## Negative-mode metabolites in whole blood of older adults without sarcopenia or frailty

Fasting morning venous blood was taken from elderly volunteers who met neither the Asian criteria for sarcopenia (low skeletal muscle index with weak grip or slow gait) nor the Edmonton Frail Scale criteria for frailty. The whole blood, including red cells, was quenched immediately in cold methanol, filtered to remove protein, and analysed by hydrophilic-interaction LC-MS in negative ion mode.

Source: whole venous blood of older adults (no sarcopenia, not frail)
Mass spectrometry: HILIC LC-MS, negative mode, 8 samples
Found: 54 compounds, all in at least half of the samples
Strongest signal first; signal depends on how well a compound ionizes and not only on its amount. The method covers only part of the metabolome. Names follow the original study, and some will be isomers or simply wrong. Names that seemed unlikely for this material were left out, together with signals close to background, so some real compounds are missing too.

Uric acid; Glucose; Glutamine; Fructose 1,6-bisphosphate; Leucine; Gluconic acid; GTP; UDP-glucose; Lysine; Indoxyl sulfate; 1,5-Anhydroglucitol; Creatine; UMP; UDP-N-acetylglucosamine; Ketoleucine; Creatinine; Glucose 6-phosphate: seen in 7 of 8.
myo-Inositol; Ornithine; Isoleucine: seen in 5 of 8; 2-Phosphoglyceric acid; Citric acid; Valine; Chenodeoxycholic acid; Glycerophosphoric acid; Diphosphoglyceric acid; GDP-glucose; Fructose 6-phosphate; 3-Hydroxybutyric acid; 2-Hydroxybutyric acid; Malic acid; GDP; Uridine; 3-Methyl-2-oxobutanoic acid.
IMP; 2-Oxoglutaric acid; Sedoheptulose 7-phosphate; Xanthine; Glycochenodeoxycholic acid; Pentose phosphate; 2-Aminobutyric acid; 6-Phosphogluconic acid; UTP; Succinic acid; UDP-glucuronic acid; CTP; Phosphoenolpyruvic acid; Phosphocreatine; CDP-ethanolamine; GMP; UDP.
N-Acetylaspartic acid; Quinolinic acid; 2-Oxobutanoic acid: seen in 7 of 8.

Because red cells are included, many of the strongest signals are intracellular: glycolytic intermediates such as fructose 1,6-bisphosphate and 2-phosphoglycerate, nucleotide sugars such as UDP-glucose, and nucleotides such as GTP and UMP. Uric acid gives the strongest signal, and the kidney-cleared solutes indoxyl sulfate and creatinine are also prominent. Signal intensity depends on how well each compound ionizes, so ranks are not a guide to concentration.